TG 20:3_32:0

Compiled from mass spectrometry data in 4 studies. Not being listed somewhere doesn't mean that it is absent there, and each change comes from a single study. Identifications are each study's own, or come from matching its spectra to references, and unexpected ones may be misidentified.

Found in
blood serum (Homo sapiens) — 1 study
blood plasma (Homo sapiens) — 1 study
breast cancer cell lines (Homo sapiens) — 1 study
EO771 cells (Mus musculus) — 1 study

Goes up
6 months after COVID-19 hospitalization vs healthy controls [EDTA blood plasma of adults]: 1.7x (n=28)